Title: Polar metabolites detected in shoots of unstressed Lotus tenuis var. La Esmeralda

Narrow-leaf trefoil (Lotus tenuis, also called Lotus glaber) is a cultivated forage legume grown on marginal grasslands, but it is a glycophyte rather than a true salt-adapted species. Complete shoots of control plants grown in soil without added NaCl were harvested after about a month. Their polar metabolites were analysed by gas chromatography–mass spectrometry after derivatization.

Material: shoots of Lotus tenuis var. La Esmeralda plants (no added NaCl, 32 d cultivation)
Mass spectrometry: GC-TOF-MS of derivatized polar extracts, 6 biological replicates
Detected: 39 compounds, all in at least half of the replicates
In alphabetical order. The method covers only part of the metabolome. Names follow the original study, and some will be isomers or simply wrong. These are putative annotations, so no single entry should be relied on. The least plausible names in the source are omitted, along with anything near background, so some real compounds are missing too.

molecule	detected_in
2-Isopropylmalic acid	6/6
3-Hydroxy-3-methylglutaric acid	6/6
4-Hydroxybenzoic acid	6/6
4-Hydroxycinnamic acid	6/6
4-O-Methyl-myo-inositol	6/6
Alanine	6/6
Azelaic acid	6/6
beta-Alanine	6/6
Citramalic acid	6/6
Dehydroascorbic acid	6/6
Erythronic acid	6/6
Erythronolactone	6/6
Ferulic acid	6/6
Fructose	6/6
Fumaric acid	6/6
Galactaric acid	6/6
Galactinol	6/6
Galactonic acid	6/6
Glucaric acid	6/6
Gluconolactone	6/6
Glucose	6/6
Glyceric acid	6/6
Glycerophosphoglycerol	6/6
Gulonic acid	6/6
Malonic acid	6/6
Methyl glucoside	6/6
myo-Inositol	6/6
Oxalic acid	6/6
Palmitic acid	6/6
Pinitol	6/6
Pipecolic acid	6/6
Putrescine	6/6
Raffinose	6/6
Serine	6/6
Spermidine	4/6
Threonic acid	6/6
Threonine	6/6
Trehalose	6/6
Uric acid	6/6

The list combines central metabolites such as sugars, fumaric acid and glyceric acid with the polyamines putrescine and spermidine and with pipecolic acid. The legume cyclitols pinitol and ononitol are present, as are the raffinose-pathway sugars galactinol and raffinose.